== TG 16:1_36:3 ==

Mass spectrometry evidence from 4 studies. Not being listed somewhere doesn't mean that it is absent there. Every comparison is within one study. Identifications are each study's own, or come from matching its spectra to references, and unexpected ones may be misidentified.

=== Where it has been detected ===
blood serum (Homo sapiens)  1 study
blood plasma (Homo sapiens)  1 study
breast cancer cell lines (Homo sapiens)  1 study
EO771 cells (Mus musculus)  1 study

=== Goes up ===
6 months after COVID-19 hospitalization vs healthy controls, in EDTA blood plasma of adults: 1.5× (n=28)
palmitoleic acid (5 µM, 2 days) vs DMSO, in mouse EO771 breast cancer cells: 53× (n=3)